Stachydrine

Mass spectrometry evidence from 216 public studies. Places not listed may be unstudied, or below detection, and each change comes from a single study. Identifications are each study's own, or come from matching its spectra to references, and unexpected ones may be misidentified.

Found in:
- blood serum (Homo sapiens) — 31 studies
- blood plasma (Homo sapiens) — 26 studies
- blood serum (Mus musculus) — 21 studies
- feces (Homo sapiens) — 19 studies
- feces (Mus musculus) — 18 studies
- blood serum (Rattus norvegicus) — 10 studies
- urine (Homo sapiens) — 8 studies
- blood (Homo sapiens) — 7 studies
- cecal contents (Mus musculus) — 7 studies
- liver (Mus musculus) — 6 studies
- blood plasma (Mus musculus) — 5 studies
- blood plasma (Bos taurus) — 3 studies
- red blood cells (Homo sapiens) — 3 studies
- rumen fluid (Bos grunniens) — 2 studies
- rumen fluid (Bos taurus) — 2 studies
- saliva (Homo sapiens) — 2 studies
- breast milk (Homo sapiens) — 2 studies
- heart (Mus musculus) — 2 studies
- gastrocnemius muscle (Mus musculus) — 2 studies
- quadriceps muscle (Mus musculus) — 2 studies
- brain (Mus musculus) — 2 studies
- cecal content (Rattus norvegicus) — 2 studies
- feces (Rattus norvegicus) — 2 studies
- blood serum (Sus scrofa) — 2 studies
- leaf (Amaranthus caudatus) — 1 study
- seed (Amaranthus caudatus) — 1 study
- leaf (Amaranthus cruentus) — 1 study
- seed (Amaranthus cruentus) — 1 study
- leaf (Amaranthus hypochondriacus) — 1 study
- seed (Amaranthus hypochondriacus) — 1 study
- taproot (Beta vulgaris) — 1 study
- jejunum (Bos grunniens) — 1 study
- jejunum (Bos grunniens with Escherichia coli) — 1 study
- jejunum (Bos grunniens with Escherichia coli with Pediococcus pentosaceus) — 1 study
- blood serum (Bos taurus) — 1 study
- jejunal contents (Bos taurus) — 1 study
- milk (Bos taurus) — 1 study
- copepodite (Calanus helgolandicus with Calanus finmarchicus) — 1 study
- rumen fluid (Capra hircus) — 1 study
- rectal contents (Capra hircus) — 1 study
- perilymph (Cavia porcellus) — 1 study
- fruit pith (Citrus reticulata) — 1 study
- whole body (Drosophila melanogaster) — 1 study
- head (Drosophila melanogaster) — 1 study
- blood serum (Felis catus) — 1 study
- feces (Felis catus) — 1 study
- blood serum (Gallus gallus) — 1 study
- carotid atherosclerotic plaque (Homo sapiens) — 1 study
- colostrum (Homo sapiens) — 1 study
- colon (Homo sapiens) — 1 study
- thrombus (Homo sapiens) — 1 study
- bronchial epithelial lining fluid (Homo sapiens) — 1 study
- nasal lavage fluid (Homo sapiens) — 1 study
- sputum (Homo sapiens) — 1 study
- sweat (Homo sapiens) — 1 study
- skin (Homo sapiens) — 1 study
- patient-derived xenograft tumor (Homo sapiens with Mus musculus) — 1 study
- breast tumor (Homo sapiens) — 1 study
- meconium (Homo sapiens) — 1 study
- leukocytes (Homo sapiens) — 1 study
- glioblastoma xenograft (Homo sapiens with Mus musculus) — 1 study
- pancreas (Homo sapiens) — 1 study
- aerial parts (Limoniastrum monopetalum) — 1 study
- seed (Medicago truncatula) — 1 study
- leaf (Medicago x varia) — 1 study
- fine root (Medicago x varia) — 1 study
- blood serum (Moschus berezovskii) — 1 study
- blood (Mus musculus) — 1 study
- dorsal skin (Mus musculus) — 1 study
- colon contents (Mus musculus) — 1 study
- feces (Mus musculus with Limosilactobacillus fermentum) — 1 study
- intestinal contents (Mus musculus) — 1 study
- subcutaneous adipose tissue (Mus musculus) — 1 study
- lung (Mus musculus) — 1 study
- gut contents (Mus musculus) — 1 study
- stomach (Mus musculus) — 1 study
- epididymal white adipose tissue (Mus musculus) — 1 study
- skeletal muscle (Mus musculus) — 1 study
- visceral white adipose tissue (Mus musculus) — 1 study
- prostate (Mus musculus) — 1 study
- placenta (Mus musculus) — 1 study
- fetal serum (Mus musculus) — 1 study
- striatum (Mus musculus) — 1 study
- grain (Oryza sativa) — 1 study
- blood plasma (Ovis aries) — 1 study
- rumen fluid (Ovis aries) — 1 study
- rumen contents (Ovis aries) — 1 study
- leaf (Populus nigra with Cladosporium cladosporioides) — 1 study
- blood plasma (Rattus norvegicus) — 1 study
- colon (Rattus norvegicus) — 1 study
- urine (Rattus norvegicus) — 1 study
- cultured cells (Schizosaccharomyces pombe) — 1 study
- heart (Sus scrofa) — 1 study
- cultured cells (Thalassiosira pseudonana) — 1 study
- grain (Triticum aestivum) — 1 study
- leaf (Vitis vinifera) — 1 study
- pasture forage (microbial community) — 1 study
- supragingival dental plaque (microbial community with Homo sapiens) — 1 study

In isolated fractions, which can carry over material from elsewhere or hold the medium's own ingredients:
- red blood cells, erythrocytes (Homo sapiens) — 1 study

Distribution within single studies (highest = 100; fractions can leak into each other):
- Homo sapiens: red blood cells 100, blood 72, blood plasma 22

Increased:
- co-housed with pet store mice (4 weeks) vs specific pathogen-free, BALB/c — blood serum of BALB/c mice — 1.7× (n=6)
- stroke ipsilateral vs sham, 1 day — brain tissue (cortex, hippocampus and thalamus) of male C57BL/6J mice — 3.7× (n=6)
- stroke ipsilateral vs sham, 2 weeks — brain tissue (cortex, hippocampus and thalamus) of male C57BL/6J mice — 1.5× (n=6)
- stroke ipsilateral vs sham, 4 weeks — brain tissue (cortex, hippocampus and thalamus) of male C57BL/6J mice — 1.5× (n=6)
- stroke ipsilateral vs sham, 8 weeks — brain tissue (cortex, hippocampus and thalamus) of male C57BL/6J mice — 1.8× (n=6)
- 60 PSU vs 35 PSU salinity (24 h) — cells of Thalassiosira pseudonana CCMP 1335 cultures — 1.9× (n=5)
- 60 PSU vs 35 PSU salinity (96 h) — cells of Thalassiosira pseudonana CCMP 1335 cultures — 8.7× (n=4)
- cefaclor exposure vs no antibiotic — feces of male C57BL/6J mice — 1.6× (n=10)
- black rice varieties vs red rice varieties — mature unmilled grains of Asian rice (Oryza sativa) varieties — 1.8× (n=24)
- esca scorched leaves vs healthy vines — leaves of field-grown Vitis vinifera 'Malvasia Fina' vines — 3.8× (n=6)
- esca scorched vs chlorotic leaves — leaves of field-grown Vitis vinifera 'Malvasia Fina' vines — 4.7× (n=6)
- clenbuterol (5 days) vs regular water, both overnight fasted — quadriceps muscle of adult male C57BL/6NTac mice — 1.6× (n=7)
- 120 d storage at 12 °C vs at harvest — taproots of greenhouse-grown sugarbeet (Beta vulgaris) plants — 2.2× (n=6)

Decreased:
- hepatocellular carcinoma vs healthy donors — human blood plasma — 1.7× (n=35)
- high-fat diet vs normal diet, both with LPS — blood serum of LPS-treated mice — 9.8× (n=6)
- critical vs asymptomatic COVID-19 — serum of adult COVID-19 patients without major comorbidities — 8.5× (n=5)
- fatal vs asymptomatic COVID-19 — serum of adult COVID-19 patients without major comorbidities — 25× (n=16)
- calorie restriction (fasted overnight) vs ad libitum feeding (not fasted) — blood serum of 87-week-old female C57BL/6J mice — 2.6× (n=8)
- calorie restriction in two meals (fasted overnight) vs ad libitum feeding (not fasted) — blood serum of 87-week-old female C57BL/6J mice — 1.5× (n=8)
- 8 h time-restricted feeding (fasted overnight) vs ad libitum feeding (not fasted) — blood serum of 87-week-old female C57BL/6J mice — 1.5× (n=7)
- type 2 diabetes vs healthy — human blood serum from fasting adults — 3.1× (n=20)
- postnatal day 56 vs postnatal day 21, vehicle-treated — mid-brain segment including basal ganglia of C57BL/6 mice — 2.1× (n=6)
- symptomatic vs asymptomatic carotid stenosis — human carotid atherosclerotic plaques removed by endarterectomy — 3.1× (n=30)
- control purified diet vs chow — feces of mice — 18× (n=5)
- high-fat diet vs control diet — feces of mice — 9.4× (n=3)
- postnatal day 56 vs postnatal day 21, vehicle-treated — liver of C57BL/6 mice — 1.5× (n=6)

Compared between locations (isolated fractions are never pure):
- ipsilateral vs contralateral hemisphere, 1 day after stroke — brain tissue (cortex, hippocampus and thalamus) of male C57BL/6J mice — 3.4× higher (n=7)
- ipsilateral vs contralateral hemisphere, 2 weeks after stroke — brain tissue (cortex, hippocampus and thalamus) of male C57BL/6J mice — 1.6× higher (n=6)
- leaf vs fine root — Arrhenatherum elatius — 2.9× lower (n=24)
- leaf vs fine root — Bromus erectus — 2.9× lower (n=21)
- leaf vs fine root — Festuca rubra — 7.5× lower (n=21)
- leaf vs fine root — Taraxacum officinale — 3.8× higher (n=25)
- leaf vs fine root — Trisetum flavescens — 2.6× lower (n=28)
- red blood cell fraction vs plasma — Homo sapiens — 3× higher (n=4)